== Safflower rhizosphere soil metabolites: tobacco rotation at Longpan versus soybean rotation at Chenghai, Yunnan ==

This comparison sets rhizosphere soil from safflower (Carthamus tinctorius) grown after tobacco at Longpan against soil from safflower grown after soybean at Chenghai. Both sets of plots are in Yunnan, China, and were sampled at flowering. Metabolites were measured by untargeted reverse-phase LC-MS in positive ion mode. The two groups differ in location as well as preceding crop, so neither factor alone can be credited with the differences.

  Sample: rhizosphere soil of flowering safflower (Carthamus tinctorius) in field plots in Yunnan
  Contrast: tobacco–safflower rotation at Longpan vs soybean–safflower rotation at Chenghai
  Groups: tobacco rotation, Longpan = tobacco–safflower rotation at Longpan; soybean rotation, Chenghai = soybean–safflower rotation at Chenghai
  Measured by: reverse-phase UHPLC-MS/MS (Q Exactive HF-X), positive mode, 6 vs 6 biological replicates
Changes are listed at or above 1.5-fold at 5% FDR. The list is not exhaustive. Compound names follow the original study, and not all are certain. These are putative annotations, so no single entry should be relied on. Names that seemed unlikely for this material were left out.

Of 32 compounds tested, 12 were higher and 7 lower in “tobacco rotation, Longpan” than in “soybean rotation, Chenghai”.

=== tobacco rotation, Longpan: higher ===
  Serine — 17x, 6/6 agree, q=6e-15
  Glycerophosphocholine — 12x, 6/6 agree, q=4e-08
  Glu-Leu — 10x, 6/6 agree, q=2e-10
  Leu-Glu — 9.1x, 6/6 agree, q=2e-10
  LPE 16:1 — 4.5x, 6/6 agree, q=6e-07
  5'-Methylthioadenosine — 4.2x, 6/6 agree, q=0.0009
  LPE 18:2 — 4x, 6/6 agree, q=0.007
  Betaine — 3.2x, 6/6 agree, q=2e-10
  Choline — 2.7x, 6/6 agree, q=3e-07
  LPC 18:1 — 2.4x, 6/6 agree, q=4e-08
  Trehalose — 1.9x, 6/6 agree, q=8e-09
  Thymine — 1.5x, 6/6 agree, q=1e-05

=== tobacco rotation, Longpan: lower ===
  Guanine — 8.1x, 6/6 agree, q=5e-08
  Adenine — 3.2x, 6/6 agree, q=1e-06
  Xanthine — 3.1x, 6/6 agree, q=1e-05
  LPC 18:0 — 2.2x, 6/6 agree, q=0.0006
  Indole-3-carboxaldehyde — 1.9x, 6/6 agree, q=3e-06
  Proline — 1.8x, 6/6 agree, q=0.0009
  Pyroglutamic acid — 1.7x, 6/6 agree, q=9e-06

Serine, glycerophosphocholine and choline are higher in the tobacco-rotation soil, as are the dipeptides Glu-Leu and Leu-Glu. Guanine, adenine and xanthine are lower there. Serine and the choline-containing compounds connect to glycerophospholipid metabolism.